**PC 35:4**

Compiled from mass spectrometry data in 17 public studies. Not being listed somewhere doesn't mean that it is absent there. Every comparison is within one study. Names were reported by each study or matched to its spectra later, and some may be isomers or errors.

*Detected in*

* blood plasma (Homo sapiens) [6 studies]
* wing (Bombyx mori) [1 study]
* young adult (Caenorhabditis elegans) [1 study]
* peripheral blood mononuclear cells (Homo sapiens) [1 study]
* colorectal tumor (Homo sapiens) [1 study]
* blood serum (Homo sapiens) [1 study]
* gastrocnemius muscle (Mus musculus) [1 study]
* liver (Mus musculus) [1 study]
* heart (Mus musculus) [1 study]
* blood serum (Mus musculus) [1 study]
* ovary (Mytilus edulis) [1 study]
* testis (Mytilus edulis) [1 study]
* liver (Rattus norvegicus) [1 study]